**Lipids identified in serum of 17-day-old broiler chickens (Gallus gallus) from lines selected for breast meat ultimate pH**

Blood serum was taken from young fast-growing broilers belonging to two lines divergently selected for a high or a low ultimate pH of the breast (Pectoralis major) muscle, a meat-quality trait tied to the muscle's glycogen reserves. Birds were sampled at 17 days of age after a short fast and fed a diet rich in sunflower, rapeseed and faba bean. Lipids were extracted and measured by reversed-phase liquid chromatography with high-resolution mass spectrometry, with annotations matched against an in-house lipid database. This list pools birds from both lines.

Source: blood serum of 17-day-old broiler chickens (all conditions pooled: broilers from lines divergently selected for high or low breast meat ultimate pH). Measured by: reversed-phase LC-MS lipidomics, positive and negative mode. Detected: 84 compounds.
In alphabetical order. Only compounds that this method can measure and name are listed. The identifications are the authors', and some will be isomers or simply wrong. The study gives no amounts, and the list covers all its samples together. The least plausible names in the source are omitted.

• CE 18:2
• CE 18:3
• CE 20:3
• CE 20:4
• CE 22:6
• Cer 18:1;O2/20:0
• DG 16:0_16:0
• DG 16:0_16:1
• DG 16:0_18:0
• DG 16:0_18:1
• DG 16:1_18:1
• DG 18:1_18:1
• DG 18:2_18:2
• HexCer 18:1;O2/16:0
• LPC 14:0
• LPC 16:0
• LPC 16:1
• LPC 17:0
• LPC 18:0
• LPC 18:1
• LPC 18:2
• LPC 20:3
• LPC 20:4
• LPC 22:6
• LPC O-18:1
• LPE 16:0
• LPE 18:0
• LPE 18:1
• LPE 18:2
• LPE 20:4
• LPE 22:6
• PC 16:0_16:1
• PC 16:0_18:0
• PC 16:0_18:1
• PC 16:0_20:4
• PC 16:0_22:6
• PC 16:1_18:1
• PC 18:0_18:1
• PC 18:0_20:4
• PC 18:0_22:5
• PC 18:0_22:6
• PC 18:1_20:4
• PC 18:1_22:6
• PC 18:2_18:2
• PC 18:2_20:4
• PC 32:2
• PE 16:0_18:2
• PE 16:0_20:4
• PE 16:0_22:6
• PE 18:0_20:4
• PE 18:0_22:6
• PE 18:1_18:1
• PE 18:1_18:2
• PE 18:2_18:2
• PE P-16:0/18:1
• PE P-16:0/18:2
• PE P-16:0/20:4
• PE P-16:0/22:6
• PE P-18:0/18:1
• PE P-18:0/18:2
• PE P-18:0/20:4
• PE P-18:0/22:6
• PI 16:0_18:1
• PI 16:0_18:2
• PI 16:0_20:4
• PI 18:0_18:1
• PI 18:0_20:4
• SM 18:1;O2/18:0
• SM 18:1;O2/20:0
• SM 18:1;O2/24:0
• SM 40:1
• TG 14:0_16:0_16:0
• TG 14:0_16:0_18:1
• TG 16:0_16:0_18:1
• TG 16:0_16:1_16:1
• TG 16:0_16:1_18:1
• TG 16:0_16:1_18:2
• TG 16:0_18:0_18:1
• TG 16:0_18:1_18:1
• TG 16:1_18:1_18:1
• TG 18:0_18:0_18:1
• TG 18:0_18:1_18:1
• TG 18:0_18:1_18:2
• TG 18:1_18:1_18:2

The identified lipids cover the main circulating classes: phosphatidylcholines, phosphatidylethanolamines including several plasmalogens (PE P-), phosphatidylinositols, lysophospholipids, sphingomyelins, cholesteryl esters, diacylglycerols and triacylglycerols. Their acyl chains are mostly palmitate, stearate, oleate and linoleate, with arachidonate (20:4) and docosahexaenoate (22:6) prominent in the phospholipids and cholesteryl esters. No amounts are available, so the list shows only what was detected, not how much of each there is.